**Serum metabolite changes after a maximal cycling test in untrained men**

Healthy untrained men performed a ramp cycling test to voluntary exhaustion after an overnight fast. Venous serum taken 5 minutes after the test was compared with serum from the same men 10 minutes before it, using untargeted negative-mode LC-MS.

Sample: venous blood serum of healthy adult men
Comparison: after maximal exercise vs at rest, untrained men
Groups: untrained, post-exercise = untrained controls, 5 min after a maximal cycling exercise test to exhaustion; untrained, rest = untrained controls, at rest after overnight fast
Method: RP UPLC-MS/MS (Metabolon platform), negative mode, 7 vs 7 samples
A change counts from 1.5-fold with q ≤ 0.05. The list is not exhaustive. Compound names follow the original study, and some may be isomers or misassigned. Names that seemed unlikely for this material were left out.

Of 341 compounds compared, 12 were higher and 3 lower in “untrained, post-exercise” than in “untrained, rest”.

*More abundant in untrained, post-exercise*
Pyruvic acid: 22×, 7/7 agree, q=3e-08; Lactic acid: 7.4×, 7/7 agree, q=7e-10; 1-Carboxyethylleucine: 7.3×, 7/7 agree, q=2e-05; 1-Carboxyethylphenylalanine: 5.8×, 7/7 agree, q=7e-07; Malic acid: 5.4×, 7/7 agree, q=6e-08; 1-Carboxyethyltyrosine: 4.6×, 7/7 agree, q=0.01; 1-Carboxyethylvaline: 4.2×, 7/7 agree, q=8e-06; 1-Carboxyethylisoleucine: 3.8×, 7/7 agree, q=0.0009; Hypoxanthine: 3.6×, 7/7 agree, q=1e-05; Glycerol: 2.6×, 7/7 agree, q=0.03; Pantothenic acid: 2.5×, 7/7 agree, q=0.004; 4-Hydroxyphenylpyruvic acid: 1.6×, 7/7 agree, q=0.01.

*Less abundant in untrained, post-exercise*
Oxalic acid: 2.1×, 7/7 agree, q=0.0007; Cytidine: 1.7×, 4/4 agree, q=0.04; LPI 18:0: 1.6×, 6/6 agree, q=0.01.

The rise is led by pyruvate and lactate, products of intense glycolysis. It also includes N-lactoyl amino acids (the 1-carboxyethyl amino acids), which form from lactate, along with malate, hypoxanthine from ATP breakdown, and glycerol from lipolysis.